== 25-Hydroxycholesterol sulfate ==

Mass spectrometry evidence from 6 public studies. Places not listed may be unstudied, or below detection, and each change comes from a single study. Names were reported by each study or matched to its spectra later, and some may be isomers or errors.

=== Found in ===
* feces (Homo sapiens); 3 studies
* meconium (Homo sapiens); 1 study
* cecal contents (Mus musculus); 1 study
* feces (Mus musculus); 1 study

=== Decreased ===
* second vs first sampling time point (about 3 weeks later) [flash-frozen stool of human infants admitted to neonatal intensive care]: 3.4-fold (n=16)
* antibiotic treatment vs untreated [feces of female C57BL/6J mice]: 1.7-fold (n=8)